== Citric acid (entries 1 to 276 of 830) ==

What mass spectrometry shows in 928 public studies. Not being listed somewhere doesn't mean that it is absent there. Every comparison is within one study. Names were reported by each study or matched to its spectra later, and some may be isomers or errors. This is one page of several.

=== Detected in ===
- blood plasma (Homo sapiens)  50 studies
- blood serum (Homo sapiens)  49 studies
- blood serum (Mus musculus)  47 studies
- feces (Homo sapiens)  38 studies
- feces (Mus musculus)  33 studies
- liver (Mus musculus)  30 studies
- blood plasma (Mus musculus)  15 studies
- urine (Homo sapiens)  14 studies
- blood serum (Rattus norvegicus)  14 studies
- cecal contents (Mus musculus)  10 studies
- blood (Homo sapiens)  8 studies
- colon contents (Mus musculus)  8 studies
- brain (Mus musculus)  8 studies
- cultured cells (Staphylococcus aureus)  8 studies
- cultured cells (Escherichia coli)  7 studies
- saliva (Homo sapiens)  7 studies
- heart (Mus musculus)  7 studies
- leaf (Arabidopsis thaliana)  6 studies
- cecal contents (Gallus gallus)  6 studies
- intestinal contents (Mus musculus)  6 studies
- cultured cells (Saccharomyces cerevisiae)  6 studies
- milk (Bos taurus)  5 studies
- liver (Rattus norvegicus)  5 studies
- cultured cells (Salmonella enterica)  5 studies
- blood serum (Sus scrofa)  5 studies
- root (Arabidopsis thaliana)  4 studies
- hippocampus (Mus musculus)  4 studies
- colon (Mus musculus)  4 studies
- bone marrow-derived macrophages (Mus musculus)  4 studies
- leaf (Nicotiana tabacum)  4 studies
- blood serum (Ovis aries)  4 studies
- blood plasma (Rattus norvegicus)  4 studies
- leaf (Arabidopsis thaliana with Pseudomonas syringae)  3 studies
- needle (Cryptomeria fortunei)  3 studies
- larva (Danio rerio)  3 studies
- HepG2 cells (Homo sapiens)  3 studies
- MDA-MB-231 cells (Homo sapiens)  3 studies
- breast milk (Homo sapiens)  3 studies
- red blood cells (Homo sapiens)  3 studies
- cultured cells (Klebsiella pneumoniae)  3 studies
- placenta (Mus musculus)  3 studies
- RAW264.7 cells (Mus musculus)  3 studies
- kidney (Mus musculus)  3 studies
- gastrocnemius muscle (Mus musculus)  3 studies
- longissimus dorsi muscle (Ovis aries)  3 studies
- feces (Rattus norvegicus)  3 studies
- cultured cells (Schizosaccharomyces pombe)  3 studies
- tuber (Solanum tuberosum)  3 studies
- leaf (Solanum tuberosum)  3 studies
- blood plasma (Sus scrofa)  3 studies
- hindgut (Apis mellifera)  2 studies
- shoot (Arabidopsis thaliana)  2 studies
- seed (Arabidopsis thaliana)  2 studies
- mycelium (Aspergillus fumigatus)  2 studies
- blood plasma (Bos taurus)  2 studies
- rumen fluid (Bos taurus)  2 studies
- leaf (Camellia sinensis)  2 studies
- cultured cells (Candida albicans)  2 studies
- cultured cells (Candida glabrata)  2 studies
- blood serum (Capra hircus)  2 studies
- cultured cells (Chlamydomonas reinhardtii)  2 studies
- cultured cells (Chlorella sp.)  2 studies
- intestinal contents (Cyprinus carpio)  2 studies
- head (Drosophila melanogaster)  2 studies
- blood plasma (Gallus gallus)  2 studies
- blood serum (Gallus gallus)  2 studies
- root (Glycine max)  2 studies
- cultured cells (Helicobacter pylori)  2 studies
- HEK293 cells (Homo sapiens)  2 studies
- U2OS cells (Homo sapiens)  2 studies
- AGS cells (Homo sapiens)  2 studies
- colon (Homo sapiens)  2 studies
- sputum (Homo sapiens)  2 studies
- intestinal contents (Larimichthys crocea)  2 studies
- shoot (Lotus japonicus)  2 studies
- fruit and vegetable juice (Malus domestica with Brassica oleracea with Rubus fruticosus with Citrus aurantiifolia with Zingiber officinale)  2 studies
- cultured cells (Microcystis aeruginosa)  2 studies
- lung (Mus musculus)  2 studies
- testis (Mus musculus)  2 studies
- stomach (Mus musculus)  2 studies
- tumor-associated macrophages (Mus musculus)  2 studies
- skeletal muscle (Mus musculus)  2 studies
- liver tumor (Mus musculus)  2 studies
- urine (Mus musculus)  2 studies
- cerebral cortex (Mus musculus)  2 studies
- immortalized bone marrow-derived macrophages (Mus musculus)  2 studies
- quadriceps muscle (Mus musculus)  2 studies
- liver (Oncorhynchus mykiss)  2 studies
- seed (Oryza sativa)  2 studies
- grain (Oryza sativa)  2 studies
- cultured cells (Pseudomonas aeruginosa)  2 studies
- cultured cells (Pseudomonas putida)  2 studies
- cecal contents (Rattus norvegicus)  2 studies
- esophagus (Rattus norvegicus)  2 studies
- kidney (Rattus norvegicus)  2 studies
- urine (Rattus norvegicus)  2 studies
- leaf (Solanum lycopersicum)  2 studies
- fruit (Solanum lycopersicum)  2 studies
- immature Sertoli cells (Sus scrofa)  2 studies
- milk (Sus scrofa)  2 studies
- leaf (Triticum aestivum)  2 studies
- leaf (Vitis vinifera)  2 studies
- berry (Vitis vinifera)  2 studies
- rhizosphere soil (microbial community with Salix matsudana)  2 studies
- bark (Acacia mearnsii)  1 study
- cultured cells (Acidithiobacillus ferrooxidans)  1 study
- cultured cells (Acinetobacter baumannii)  1 study
- intestinal contents (Acrossocheilus fasciatus)  1 study
- salivary gland (Aedes aegypti)  1 study
- cultured cells (Aeromonas veronii)  1 study
- leaf (Agave americana)  1 study
- venom (Agkistrodon piscivorus)  1 study
- skin (Ahaetulla prasina)  1 study
- milk (Ailuropoda melanoleuca)  1 study
- cultured cells (Alexandrium pacificum)  1 study
- cultured cells (Alexandrium sp.)  1 study
- leaf (Amaranthus caudatus)  1 study
- seed (Amaranthus caudatus)  1 study
- leaf (Amaranthus cruentus)  1 study
- seed (Amaranthus cruentus)  1 study
- leaf (Amaranthus hypochondriacus)  1 study
- seed (Amaranthus hypochondriacus)  1 study
- cultured cells (Amphidinium sp.)  1 study
- skin (Anas platyrhynchos)  1 study
- feces (Andrias davidianus)  1 study
- larva (Anisakis simplex)  1 study
- whole body (Anopheles coluzzii with Plasmodium falciparum)  1 study
- adult female (Anopheles gambiae)  1 study
- embryo (Anopheles gambiae)  1 study
- abdomen (Apis mellifera)  1 study
- hemolymph (Apis mellifera)  1 study
- liver (Aquarana catesbeiana)  1 study
- leaf (Arabidopsis lyrata)  1 study
- whole plant (Arabidopsis thaliana)  1 study
- seedling (Arabidopsis thaliana)  1 study
- aerial parts (Arabidopsis thaliana)  1 study
- root (Arachis hypogaea)  1 study
- shoot (Arachis hypogaea)  1 study
- polyp (Aurelia coerulea)  1 study
- polyp (Aurelia coerulea with Bacillus paramycoides)  1 study
- fruiting body (Auricularia heimuer)  1 study
- cultured cells (Auxenochlorella pyrenoidosa)  1 study
- leaf (Avena sativa)  1 study
- grain (Avena sativa)  1 study
- coelomic fluid (Azumapecten farreri)  1 study
- cultured cells (Bacteria)  1 study
- taproot (Beta vulgaris)  1 study
- brain (Bombus terrestris)  1 study
- hemolymph (Bombus terrestris)  1 study
- midgut (Bombyx mori)  1 study
- whole organism (Bombyx mori)  1 study
- whole larva (Bombyx mori)  1 study
- lung (Bos grunniens)  1 study
- liver (Bos grunniens)  1 study
- rumen fluid (Bos grunniens)  1 study
- milk (Bos grunniens)  1 study
- jejunum (Bos grunniens)  1 study
- jejunum (Bos grunniens with Escherichia coli)  1 study
- jejunum (Bos grunniens with Escherichia coli with Pediococcus pentosaceus)  1 study
- sperm (Bos javanicus)  1 study
- feces (Bos taurus)  1 study
- MDBK cells (Bos taurus)  1 study
- jejunal contents (Bos taurus)  1 study
- rectal contents (Bos taurus)  1 study
- colostrum (Bos taurus)  1 study
- mammary gland (Bos taurus)  1 study
- mammary epithelial cells (Bos taurus)  1 study
- blood serum (Bos taurus)  1 study
- venom (Bothrops moojeni)  1 study
- leaf (Bougainvillea spectabilis)  1 study
- guard cells (Brassica napus)  1 study
- shoot (Brassica napus)  1 study
- leaf (Brassica oleracea with Xanthomonas campestris)  1 study
- aerial parts (Brassica oleracea with Xanthomonas campestris)  1 study
- root (Brassica rapa)  1 study
- milk (Bubalus bubalis)  1 study
- L4/young adult (Caenorhabditis elegans)  1 study
- leaf (Camelina sativa)  1 study
- tea infusion (Camellia sinensis)  1 study
- milk (Camelus bactrianus)  1 study
- blood plasma (Canis lupus familiaris)  1 study
- blood serum (Canis lupus familiaris)  1 study
- cerebrospinal fluid (Canis lupus familiaris)  1 study
- inflorescence (Cannabis sativa)  1 study
- blood plasma (Capra hircus)  1 study
- semen (Capra hircus)  1 study
- skeletal muscle (Capra hircus)  1 study
- skin (Capra hircus)  1 study
- rectal contents (Capra hircus)  1 study
- milk (Capra hircus)  1 study
- ovary (Capra hircus)  1 study
- uterus (Capra hircus)  1 study
- venom (Cerastes cerastes)  1 study
- feces (Cervus elaphus)  1 study
- seed (Chenopodium album)  1 study
- seed (Chenopodium formosanum)  1 study
- seed (Chenopodium quinoa)  1 study
- leaf (Chimonobambusa quadrangularis)  1 study
- cultured cells (Chlorella)  1 study
- cultured cells (Chromochloris zofingiensis)  1 study
- plant-based burger (Cicer arietinum with Beta vulgaris with Daucus carota with Allium cepa with Allium sativum with Avena sativa with Manihot esculenta)  1 study
- fruit pith (Citrus reticulata)  1 study
- pistil (Clematis)  1 study
- cultured cells (Comamonas testosteroni)  1 study
- sperm (Crassostrea gigas)  1 study
- oocytes (Crassostrea gigas)  1 study
- whole plant (Cremastra appendiculata)  1 study
- CHO cells (Cricetulus griseus)  1 study
- venom (Crotalus durissus)  1 study
- venom (Crotalus viridis)  1 study
- leaf (Cucumis sativus)  1 study
- hypocotyl (Cucurbita moschata)  1 study
- venom (Daboia siamensis)  1 study
- larva (Danio rerio with Streptococcus pneumoniae)  1 study
- venom (Dendroaspis polylepis)  1 study
- mycelium (Diaporthe nobilis with Bacillus velezensis)  1 study
- tuber (Dioscorea polystachya)  1 study
- bulbil (Dioscorea polystachya)  1 study
- carcass (Drosophila melanogaster)  1 study
- whole body (Drosophila melanogaster)  1 study
- hemolymph (Drosophila melanogaster)  1 study
- muscle (Drosophila melanogaster)  1 study
- brain (Eleutheronema tetradactylum)  1 study
- intestine (Eleutheronema tetradactylum)  1 study
- liver (Eleutheronema tetradactylum)  1 study
- cultured cells (Enterococcus faecalis)  1 study
- epidermis (Epinephelus fuscoguttatus x Epinephelus lanceolatus)  1 study
- blood plasma (Equus caballus)  1 study
- milk (Equus caballus)  1 study
- floral nectar (Eriobotrya japonica)  1 study
- honey (Eriobotrya japonica)  1 study
- hepatopancreas (Eriocheir sinensis)  1 study
- cultured cells (Euglena gracilis)  1 study
- blood serum (Felis catus)  1 study
- feces (Felis catus)  1 study
- root (Fragaria x ananassa)  1 study
- fruit (Fragaria x ananassa)  1 study
- fruit (Fragaria × ananassa)  1 study
- ileal contents (Gallus gallus)  1 study
- blood plasma (Gallus gallus with Mycoplasma synoviae)  1 study
- intestinal contents (Gallus gallus)  1 study
- seminal plasma (Gallus gallus)  1 study
- breast muscle (Gallus gallus)  1 study
- cecum (Gallus gallus)  1 study
- subcutaneous adipose tissue (Gallus gallus domesticus)  1 study
- fruit peel (Garcinia mangostana)  1 study
- fruit flesh (Garcinia mangostana)  1 study
- cultured cells (Gephyrocapsa oceanica)  1 study
- trophozoites (Giardia duodenalis)  1 study
- trophozoites (Giardia duodenalis with Giardia lamblia virus)  1 study
- leaf (Ginkgo biloba)  1 study
- mycelium (Glomerella cingulata)  1 study
- hemolymph (Glossina morsitans morsitans)  1 study
- leaf (Glycine max)  1 study
- seed (Glycine max)  1 study
- stem (Glycine max)  1 study
- leaf (Glycine soja)  1 study
- root (Glycine soja)  1 study
- cultured cells (Hannaella zeae)  1 study
- cultured cells (Heterosigma akashiwo)  1 study
- peripheral blood mononuclear cells (Homo sapiens)  1 study
- erythroblasts (Homo sapiens)  1 study
- liver (Homo sapiens)  1 study
- heart (Homo sapiens)  1 study
- iPSC-derived cardiomyocytes (Homo sapiens)  1 study
- HONE-1 cells (Homo sapiens)  1 study
- T47D cells (Homo sapiens)  1 study
- HCCLM3 cells (Homo sapiens)  1 study
- myometrium (Homo sapiens)  1 study
- HAP1 cells (Homo sapiens)  1 study
- colorectal tumor (Homo sapiens)  1 study
- carotid atherosclerotic plaque (Homo sapiens)  1 study
- NCI-H2452 cells (Homo sapiens)  1 study
- bronchoalveolar lavage fluid (Homo sapiens with Mycoplasma pneumoniae)  1 study
- vaginal secretion (Homo sapiens)  1 study
- HCT116 cells (Homo sapiens)  1 study